# HexCer 18:2;O2/24:0

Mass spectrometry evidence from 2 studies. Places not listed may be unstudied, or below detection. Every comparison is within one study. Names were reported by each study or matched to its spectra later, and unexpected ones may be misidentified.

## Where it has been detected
• blood serum (Homo sapiens) [1 study]
• milk (Mus musculus) [1 study]

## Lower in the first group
• moderate vs mild COVID-19 [serum of hospitalized COVID-19 patients]: 1.7× (n=16)
• severe vs mild COVID-19 [serum of hospitalized COVID-19 patients]: 1.8× (n=17)